== Colonic fecal metabolites in BALB/c mice with acute graft-versus-host disease versus bone marrow-only transplant ==

BALB/c mice received allogeneic bone marrow either alone or together with donor T cells. The T cells trigger acute graft-versus-host disease, an immune attack on host tissues that prominently damages the intestine. Colonic feces were sampled 14 days after transplantation and profiled by untargeted HILIC LC-MS/MS.

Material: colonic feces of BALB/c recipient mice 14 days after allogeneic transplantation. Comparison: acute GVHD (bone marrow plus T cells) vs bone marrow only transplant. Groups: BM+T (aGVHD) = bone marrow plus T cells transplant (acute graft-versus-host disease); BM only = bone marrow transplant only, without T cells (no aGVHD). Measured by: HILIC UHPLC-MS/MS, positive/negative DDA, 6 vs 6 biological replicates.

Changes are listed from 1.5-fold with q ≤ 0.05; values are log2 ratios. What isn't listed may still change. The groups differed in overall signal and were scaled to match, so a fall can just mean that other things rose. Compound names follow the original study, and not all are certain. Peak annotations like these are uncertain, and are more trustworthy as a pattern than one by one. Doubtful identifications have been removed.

Of 126 compounds tested, 11 were higher and 4 lower in “BM+T (aGVHD)” than in “BM only”.

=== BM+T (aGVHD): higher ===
Leu-Pro	+3.0, 6/6 agree, q=0.01
Creatine	+2.8, 6/6 agree, q=0.008
Isovalerylcarnitine	+2.7, 6/6 agree, q=0.02
Tyramine	+2.7, 6/6 agree, q=0.01
CAR 16:0	+2.2, 6/6 agree, q=0.008
Phenethylamine	+2.2, 5/6 agree, q=0.02
N-Acetylputrescine	+2.2, 6/6 agree, q=0.01
CAR 18:0	+1.8, 6/6 agree, q=0.01
Creatinine	+1.7, 5/6 agree, q=0.03
Phytosphingosine	+1.6, 6/6 agree, q=0.02
Lys-Gly	+1.4, 6/6 agree, q=0.02

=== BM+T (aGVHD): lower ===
Deoxyadenosine	-2.7, 6/6 agree, q=0.01
Thr-Pro	-1.3, 6/6 agree, q=0.02
Deoxycytidine	-1.3, 5/6 agree, q=0.04
Hypoxanthine	-1.2, 6/6 agree, q=0.004

Higher in the disease group are acylcarnitines (isovalerylcarnitine, CAR 16:0, CAR 18:0), creatine and creatinine, and amines such as tyramine, phenethylamine and N-acetylputrescine. Lower are the nucleosides deoxyadenosine and deoxycytidine and the purine hypoxanthine. Intestinal injury, altered food intake and shifts in gut bacteria could each shape fecal content, and mice in different groups were likely housed apart, so not every change need come from the immune attack itself.